# Serum metabolites of male Sprague-Dawley rats after 28 days at high humidity versus standard housing (negative-ion LC-MS)

Male Sprague-Dawley rats were kept at 22 °C and 90–95% relative humidity for 28 days, while controls stayed at the standard 60–65% humidity. Serum was profiled by untargeted reversed-phase LC-MS in negative ion mode. The study asked how prolonged humid exposure alters gut-microbiota-related metabolites in the blood, a question rooted in the 'dampness' concept of Chinese medicine.

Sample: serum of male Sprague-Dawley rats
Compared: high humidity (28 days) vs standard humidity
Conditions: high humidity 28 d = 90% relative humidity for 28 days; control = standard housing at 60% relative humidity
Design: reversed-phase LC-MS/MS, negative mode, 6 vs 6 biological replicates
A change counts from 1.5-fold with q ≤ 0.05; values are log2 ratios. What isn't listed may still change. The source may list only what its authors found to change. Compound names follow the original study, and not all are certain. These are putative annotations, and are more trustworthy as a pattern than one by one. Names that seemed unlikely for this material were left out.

Of 14 compounds tested, 2 were higher and 3 lower in “high humidity 28 d” than in “control”.

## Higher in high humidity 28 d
Tryptophan: +0.7, 6/6 agree, q=0.0001; gamma-Glu-Tyr: +0.7, 6/6 agree, q=0.001.

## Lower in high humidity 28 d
Hexadecanedioic acid: -0.8, 6/6 agree, q=0.002; Tetradecanedioic acid: -0.7, 6/6 agree, q=0.001; LPE 18:2: -0.6, 6/6 agree, q=0.01.

Tryptophan and the dipeptide gamma-glutamyltyrosine were higher after long humid exposure. The long-chain dicarboxylic acids hexadecanedioic and tetradecanedioic acid, products of fatty-acid omega-oxidation, were lower, as was lysophosphatidylethanolamine 18:2. One control group served for all exposure durations, and names come from untargeted database matching.